# Linoleic acid (entries 1 to 170 of 341)

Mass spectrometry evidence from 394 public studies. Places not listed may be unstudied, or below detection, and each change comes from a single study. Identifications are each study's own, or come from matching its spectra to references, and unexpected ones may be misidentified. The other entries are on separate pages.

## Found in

- blood plasma (Homo sapiens) | 35 studies
- blood serum (Homo sapiens) | 28 studies
- blood serum (Mus musculus) | 27 studies
- feces (Homo sapiens) | 21 studies
- feces (Mus musculus) | 17 studies
- liver (Mus musculus) | 16 studies
- blood plasma (Mus musculus) | 11 studies
- colon contents (Mus musculus) | 8 studies
- cecal contents (Mus musculus) | 7 studies
- blood serum (Rattus norvegicus) | 5 studies
- head (Drosophila melanogaster) | 4 studies
- cecal contents (Gallus gallus) | 4 studies
- brain (Mus musculus) | 4 studies
- heart (Mus musculus) | 4 studies
- blood plasma (Equus caballus) | 3 studies
- intestinal contents (Mus musculus) | 3 studies
- kidney (Mus musculus) | 3 studies
- gastrocnemius muscle (Mus musculus) | 3 studies
- blood plasma (Rattus norvegicus) | 3 studies
- blood serum (Sus scrofa) | 3 studies
- feces (Sus scrofa) | 3 studies
- root (Arabidopsis thaliana) | 2 studies
- feces (Bos taurus) | 2 studies
- milk (Bos taurus) | 2 studies
- saliva (Homo sapiens) | 2 studies
- breast milk (Homo sapiens) | 2 studies
- intestinal contents (Larimichthys crocea) | 2 studies
- RAW264.7 cells (Mus musculus) | 2 studies
- brown adipocytes (Mus musculus) | 2 studies
- placenta (Mus musculus) | 2 studies
- stomach (Mus musculus) | 2 studies
- colon (Mus musculus) | 2 studies
- cerebral cortex (Mus musculus) | 2 studies
- quadriceps muscle (Mus musculus) | 2 studies
- leaf (Nicotiana tabacum) | 2 studies
- grain (Oryza sativa) | 2 studies
- cecal contents (Rattus norvegicus) | 2 studies
- tuber (Solanum tuberosum) | 2 studies
- leaf (Agave americana) | 1 study
- milk (Ailuropoda melanoleuca) | 1 study
- cultured cells (Alexandrium sp.) | 1 study
- seed (Amaranthus caudatus) | 1 study
- seed (Amaranthus cruentus) | 1 study
- seed (Amaranthus hypochondriacus) | 1 study
- cultured cells (Amphidinium sp.) | 1 study
- larva (Anisakis simplex) | 1 study
- subcutaneous adipose tissue (Anser cygnoides) | 1 study
- visceral adipose tissue (Anser cygnoides) | 1 study
- seedling (Arabidopsis thaliana) | 1 study
- leaf (Arabidopsis thaliana) | 1 study
- shoot (Arabidopsis thaliana) | 1 study
- aerial parts (Arabidopsis thaliana) | 1 study
- cultured cells (Auxenochlorella pyrenoidosa) | 1 study
- taproot (Beta vulgaris) | 1 study
- midgut (Bombyx mori) | 1 study
- whole organism (Bombyx mori) | 1 study
- blood serum (Bos taurus) | 1 study
- jejunal contents (Bos taurus) | 1 study
- rumen fluid (Bos taurus) | 1 study
- mammary gland (Bos taurus) | 1 study
- blood plasma (Bos taurus) | 1 study
- leaf (Camellia lanceoleosa) | 1 study
- root (Camellia lanceoleosa) | 1 study
- stem (Camellia lanceoleosa) | 1 study
- flower (Camellia lanceoleosa) | 1 study
- seed coat (Camellia lanceoleosa) | 1 study
- seed kernel (Camellia lanceoleosa) | 1 study
- leaf (Camellia sinensis) | 1 study
- cultured cells (Candidozyma auris) | 1 study
- blood plasma (Canis lupus familiaris) | 1 study
- skin (Capra hircus) | 1 study
- rumen fluid (Capra hircus) | 1 study
- ovary (Capra hircus) | 1 study
- uterus (Capra hircus) | 1 study
- shoot apical meristem (Carica papaya) | 1 study
- cultured cells (Chaetoceros sp.) | 1 study
- cultured cells (Chlamydomonas reinhardtii) | 1 study
- pistil (Clematis) | 1 study
- needle (Cryptomeria fortunei) | 1 study
- leaf (Cucumis sativus) | 1 study
- mycelium (Diaporthe nobilis with Bacillus velezensis) | 1 study
- cultured cells (Ditylum sp.) | 1 study
- carcass (Drosophila melanogaster) | 1 study
- gut (Drosophila melanogaster) | 1 study
- whole body (Drosophila melanogaster) | 1 study
- muscle (Drosophila melanogaster) | 1 study
- cultured cells (Dunaliella sp.) | 1 study
- liver (Eleutheronema tetradactylum) | 1 study
- brain (Eleutheronema tetradactylum) | 1 study
- intestine (Eleutheronema tetradactylum) | 1 study
- cultured cells (Emiliania huxleyi) | 1 study
- epidermis (Epinephelus fuscoguttatus x Epinephelus lanceolatus) | 1 study
- milk (Equus asinus) | 1 study
- milk (Equus caballus) | 1 study
- cultured cells (Euglena gracilis) | 1 study
- feces (Felis catus) | 1 study
- fruit (Fragaria x ananassa) | 1 study
- lung (Gallus gallus) | 1 study
- lung (Gallus gallus with Avian orthoavulavirus 1) | 1 study
- blood plasma (Gallus gallus) | 1 study
- blood plasma (Gallus gallus with Mycoplasma synoviae) | 1 study
- blood serum (Gallus gallus) | 1 study
- seminal plasma (Gallus gallus) | 1 study
- subcutaneous adipose tissue (Gallus gallus domesticus) | 1 study
- leaf (Glycine soja) | 1 study
- SiHa cells (Homo sapiens) | 1 study
- nasal cavity (Homo sapiens) | 1 study
- liver (Homo sapiens) | 1 study
- heart (Homo sapiens) | 1 study
- iPSC-derived cardiomyocytes (Homo sapiens) | 1 study
- HL-60 cells (Homo sapiens) | 1 study
- vagina (Homo sapiens) | 1 study
- Huh7 cells (Homo sapiens) | 1 study
- H1792 cells (Homo sapiens) | 1 study
- colostrum (Homo sapiens) | 1 study
- colon (Homo sapiens) | 1 study
- left atrial appendage (Homo sapiens) | 1 study
- seminal plasma (Homo sapiens) | 1 study
- A549 cells (Homo sapiens) | 1 study
- A549 cells (Homo sapiens with Alphainfluenzavirus influenzae) | 1 study
- pluripotent stem cells (Homo sapiens) | 1 study
- definitive endoderm (Homo sapiens) | 1 study
- kidney (Homo sapiens) | 1 study
- AGS cells (Homo sapiens with Helicobacter pylori) | 1 study
- AGS cells (Homo sapiens with Helicobacter pylori with Latilactobacillus sakei) | 1 study
- H1975 cells (Homo sapiens) | 1 study
- bronchial epithelial lining fluid (Homo sapiens) | 1 study
- PC-3M cells (Homo sapiens) | 1 study
- blood plasma (Homo sapiens with Plasmodium falciparum) | 1 study
- skin (Homo sapiens) | 1 study
- HEK293T cells (Homo sapiens) | 1 study
- patient-derived xenograft tumor (Homo sapiens with Mus musculus) | 1 study
- breast tumor (Homo sapiens) | 1 study
- meconium (Homo sapiens) | 1 study
- uterine fluid (Homo sapiens) | 1 study
- semen (Homo sapiens) | 1 study
- MCF-7 cells (Homo sapiens) | 1 study
- HSC-3 cells (Homo sapiens) | 1 study
- milk (Homo sapiens) | 1 study
- cervicovaginal fluid (Homo sapiens) | 1 study
- glioblastoma xenograft (Homo sapiens with Mus musculus) | 1 study
- nasal mucus (Homo sapiens) | 1 study
- regulatory T cells (Homo sapiens) | 1 study
- in vitro-differentiated adipocytes (Homo sapiens) | 1 study
- pancreas (Homo sapiens) | 1 study
- Panc 10.05 cells (Homo sapiens) | 1 study
- ISE6 cells (Ixodes scapularis) | 1 study
- ISE6 cells (Ixodes scapularis with Anaplasma phagocytophilum) | 1 study
- ISE6 cells (Ixodes scapularis with Borrelia burgdorferi) | 1 study
- ISE6 cells (Ixodes scapularis with Rickettsia buchneri) | 1 study
- flower (Kalanchoe fedtschenkoi) | 1 study
- shoot tip (Kalanchoe fedtschenkoi) | 1 study
- root tip (Kalanchoe fedtschenkoi) | 1 study
- stem (Kalanchoe fedtschenkoi) | 1 study
- promastigotes (Leishmania donovani) | 1 study
- whole plant (Lemna aequinoctialis) | 1 study
- bud (Lycium barbarum) | 1 study
- anterior insular cortex (Macaca fascicularis) | 1 study
- parietal cortex (Macaca fascicularis) | 1 study
- primary visual cortex (Macaca fascicularis) | 1 study
- colon (Macaca fascicularis) | 1 study
- hepatopancreas (Macrobrachium nipponense) | 1 study
- feces (Manis javanica with Manis pentadactyla) | 1 study
- leaf (Medicago sativa) | 1 study
- seed (Medicago truncatula) | 1 study
- cultured cells (Microchloropsis gaditana) | 1 study
- chondrocytes (Mus musculus) | 1 study
- duodenal contents (Mus musculus) | 1 study
- jejunal contents (Mus musculus) | 1 study
- ileal contents (Mus musculus) | 1 study